**Diacylglycerols and triacylglycerols detected in synaptosomes purified from rat brain**

Synaptosomes are sealed nerve terminals, often with an attached piece of the postsynaptic membrane, that are purified from brain homogenate by density-gradient centrifugation. Their lipids were measured by direct-infusion shotgun mass spectrometry, which gives species as total acyl carbons and double bonds. This page lists only the diacyl- and triacylglycerols detected as ammonium adducts in positive mode.

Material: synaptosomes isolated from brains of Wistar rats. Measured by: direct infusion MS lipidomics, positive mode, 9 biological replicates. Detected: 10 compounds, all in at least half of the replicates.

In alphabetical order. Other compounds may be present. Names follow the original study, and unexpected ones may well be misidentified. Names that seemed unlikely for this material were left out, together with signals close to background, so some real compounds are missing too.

- DG 32:0: detected in 8 of 9
- DG 34:1
- DG 36:4: detected in 8 of 9
- DG 38:4
- TG 50:0: detected in 5 of 9
- TG 50:1
- TG 52:1: detected in 5 of 9
- TG 54:4: detected in 7 of 9
- TG 54:5: detected in 6 of 9
- TG 54:6: detected in 6 of 9

The diacylglycerols include 32:0, 34:1, 36:4 and the arachidonate-type 38:4. The triacylglycerols span 50:0 to 54:6.